Lipid changes on re-expressing MMD in MMD-knockout human OVCAR-8 ovarian carcinoma cells

MMD is a Golgi-resident scaffold protein that physically links ACSL4, which converts arachidonic acid to arachidonoyl-CoA, with MBOAT7, which uses it to acylate lysophosphatidylinositol. An OVCAR-8 ovarian carcinoma clone lacking MMD was transduced either with MMD or with an empty vector. Whole-cell lipids were compared by reverse-phase LC-MS in positive mode.

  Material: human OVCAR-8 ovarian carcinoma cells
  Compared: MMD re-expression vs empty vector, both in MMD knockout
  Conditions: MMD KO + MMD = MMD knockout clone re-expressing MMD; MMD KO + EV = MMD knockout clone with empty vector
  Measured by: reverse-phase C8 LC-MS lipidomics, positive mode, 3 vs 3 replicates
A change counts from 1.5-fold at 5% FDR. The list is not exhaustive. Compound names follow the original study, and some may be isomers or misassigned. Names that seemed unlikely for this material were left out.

Of 160 compounds compared, 12 were higher and 24 lower in “MMD KO + MMD” than in “MMD KO + EV”.

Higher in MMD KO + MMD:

| molecule | factor | same direction in |
| --- | --- | --- |
| DG 38:4 | 6.4-fold | 3/3 |
| PI 38:4 | 4.3-fold | 3/3 |
| TG 56:1 | 2-fold | 3/3 |
| PC 38:2 | 2-fold | 3/3 |
| PC 36:4;O | 1.9-fold | 3/3 |
| PE 38:4 | 1.6-fold | 3/3 |
| TG 56:2 | 1.6-fold | 3/3 |
| Cer 18:1;O2/24:1 | 1.6-fold | 3/3 |
| PC 36:2 | 1.6-fold | 3/3 |
| Cer 18:1;O2/24:0 | 1.6-fold | 3/3 |
| TG 55:2 | 1.6-fold | 3/3 |
| PC 38:3 | 1.5-fold | 3/3 |

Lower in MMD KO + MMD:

| name | factor | same direction in |
| --- | --- | --- |
| TG 48:4 | 7.8-fold | 3/3 |
| CE 22:4 | 5.2-fold | 3/3 |
| DG 36:4 | 3.4-fold | 3/3 |
| TG 56:9 | 3.3-fold | 3/3 |
| TG 50:5 | 3.1-fold | 3/3 |
| TG 58:10 | 3-fold | 3/3 |
| CE 20:4 | 2.7-fold | 3/3 |
| CE 20:5 | 2.4-fold | 3/3 |
| TG 52:5 | 2.3-fold | 3/3 |
| CE 22:5 | 2.3-fold | 3/3 |
| TG 54:8 | 2.2-fold | 3/3 |
| TG 58:6 | 2.1-fold | 3/3 |
| TG 50:4 | 2-fold | 3/3 |
| TG 54:5 | 2-fold | 3/3 |
| PC 34:0 | 2-fold | 3/3 |
| TG 58:9 | 1.7-fold | 3/3 |
| TG 56:6 | 1.7-fold | 3/3 |
| CE 20:3 | 1.7-fold | 3/3 |
| CE 18:3 | 1.6-fold | 3/3 |
| TG 56:5 | 1.6-fold | 3/3 |
| TG 52:6 | 1.6-fold | 3/3 |
| TG 56:8 | 1.6-fold | 3/3 |
| TG 54:6 | 1.6-fold | 3/3 |
| TG 52:4 | 1.5-fold | 3/3 |

Restoring MMD raises DG 38:4 and PI 38:4 most strongly, along with smaller increases in PE 38:4, PC 38:3 and some ceramides. At the same time, many polyunsaturated cholesteryl esters (20:4, 20:5, 22:4, 22:5) and highly unsaturated triglycerides decrease. This fits a shift of polyunsaturated acyl chains away from storage lipids and into phospholipids.